Metabolite differences between calyx and pericarp of ripe yellow pepper fruit (negative ion mode)

Ripe fruits of Capsicum annuum, harvested once the peel had turned fully yellow, were dissected into tissues and profiled by untargeted liquid chromatography–mass spectrometry. This comparison sets the calyx, the green leafy structure at the base of the fruit, against the pericarp, the fleshy fruit wall that is eaten. Three fruits from one plant were pooled per sample, with separate plants as replicates.

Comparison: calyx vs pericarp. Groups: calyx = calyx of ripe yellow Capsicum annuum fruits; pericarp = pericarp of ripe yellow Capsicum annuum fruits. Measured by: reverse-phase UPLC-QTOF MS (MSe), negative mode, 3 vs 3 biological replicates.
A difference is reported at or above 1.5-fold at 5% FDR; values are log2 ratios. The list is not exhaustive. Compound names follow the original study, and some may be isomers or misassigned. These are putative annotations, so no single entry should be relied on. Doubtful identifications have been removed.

Of 39 compounds compared, 10 were higher and 15 lower in “calyx” than in “pericarp”.

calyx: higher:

| Compound | Log2 fold change |
| --- | --- |
| 9,12,13-TriHOME | +4.7 |
| 9-HODE | +3.0 |
| Ferulic acid | +2.9 |
| Malic acid | +2.8 |
| GMP | +2.7 |
| Guanosine | +2.3 |
| Protocatechuic acid | +1.5 |
| Traumatic acid | +1.1 |
| Adenine | +0.9 |
| Ribose | +0.9 |

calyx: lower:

| Metabolite | Log2 fold change |
| --- | --- |
| Threonine | -4.8 |
| Tryptophan | -4.0 |
| Capsaicin | -3.3 |
| Abscisic acid glucose ester | -3.3 |
| Ala-Glu | -3.1 |
| UDP-galactose | -2.8 |
| Mannose 6-phosphate | -2.1 |
| Quinic acid | -2.1 |
| Tyrosine | -1.8 |
| Leu-Phe | -1.8 |
| 12,13-DiHOME | -1.6 |
| IMP | -0.9 |
| Glutathione | -0.7 |
| LPE 16:0 | -0.7 |
| Palmitic acid | -0.7 |

The largest rises in the calyx are two oxidised linoleic acid products, 9,12,13-TriHOME and 9-HODE, along with phenolic acids such as ferulic and protocatechuic acid. Capsaicin is lower in the calyx than in the fruit wall, which fits capsaicinoid synthesis being centred inside the fruit. Several amino acids and dipeptides, including threonine, tryptophan and Ala-Glu, are markedly lower in the calyx.